Metabolites detected in flowers of Piper sarmentosum (positive-ion LC-MS)

Piper sarmentosum is a medicinal and edible member of the pepper family whose flowers and fruits are considered the main sites of piperlongumine production. Flowers from four-year-old cultivated plants were freeze-dried, extracted in cold aqueous methanol and profiled by untargeted reverse-phase LC-MS/MS in positive-ion mode.

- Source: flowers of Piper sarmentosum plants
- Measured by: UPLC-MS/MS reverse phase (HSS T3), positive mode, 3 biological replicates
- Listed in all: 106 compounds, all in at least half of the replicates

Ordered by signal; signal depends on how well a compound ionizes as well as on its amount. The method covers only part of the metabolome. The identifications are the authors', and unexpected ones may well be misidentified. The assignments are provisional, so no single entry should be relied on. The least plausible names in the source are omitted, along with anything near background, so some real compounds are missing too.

1. Tryptophan
2. Raffinose
3. LPC 18:1
4. Moupinamide
5. LPC 18:3
6. Pheophorbide A
7. Choline
8. Glycerophosphocholine
9. LPC 16:0
10. Piperlonguminine
11. 3,4,5-Trimethoxycinnamic acid
12. Trigonelline
13. Pipericine
14. Phytosphingosine
15. Met-Trp
16. Val-Phe
17. Asparagine
18. N-p-Coumaroyltyramine
19. Ferulic acid
20. Tyramine
21. Leu-Val
22. Adenosine
23. Ala-Phe
24. Deoxyadenosine
25. Tyr-Ala
26. 1,3-Diaminopropane
27. Coniferyl aldehyde
28. Phe-Leu
29. 2-Phenylethanol
30. Phosphocholine
31. Anthranilic acid
32. 2'-Deoxyinosine
33. Mannose 6-phosphate
34. MG 18:2
35. gamma-Glu-Ala
36. (E)-1-Cinnamoylpyrrolidine
37. MGDG 18:3_18:3
38. Urea
39. Met-Met
40. Leucine
41. Pro-Leu
42. PC 18:2_18:3
43. Glutamine
44. MG 16:0
45. Histidine
46. Methionine
47. Sphinganine
48. Glutamic acid
49. Trp-Ser
50. Tyrosine
51. Phe-Pro
52. Arginine
53. S-Adenosylmethionine
54. Nicotinamide
55. Ser-Leu
56. Adenine
57. Abscisic acid
58. Tyr-Ile
59. Pipecolic acid
60. Inosine
61. Thymidine
62. LPC 18:2
63. Ala-Lys
64. LPE 18:2
65. Methionine sulfoxide
66. (6E)-Piperamide-C7:1
67. Val-Ser
68. Tyr-Met
69. FMN
70. Ala-His
71. Val-Ala
72. Pellitorine — found in 2 of 3
73. Ser-Gly
74. Guanosine
75. Sinapic acid
76. Guanine
77. Met-Pro
78. AMP
79. Allantoic acid
80. Glu-Phe
81. Cinnamic acid
82. PC 18:3_18:3
83. Tyr-Val
84. Pyroglutamic acid
85. Trp-Met
86. Syringic acid
87. Tyr-Asn
88. PE 18:2_18:2
89. dAMP
90. Palmitoleic acid
91. Trp-Gly
92. Thr-Phe
93. 3,4-Dihydroxybenzaldehyde
94. Apigenin — found in 2 of 3
95. Fumaric acid
96. Ser-Phe
97. 1-(2,4-Dodecadienoyl)pyrrolidine
98. Met-Thr
99. Arg-Pro
100. Aspartic acid
101. Phe-Gly
102. Trp-His
103. 2-Hydroxyglutaric acid
104. Quinic acid
105. Pro-Ile
106. PA 16:0_18:2 — found in 2 of 3

Tryptophan gives the strongest signal, followed by raffinose and lysophosphatidylcholines. Several amide alkaloids typical of Piper rank highly, including moupinamide, piperlonguminine, pipericine and N-p-coumaroyltyramine, alongside many small dipeptides.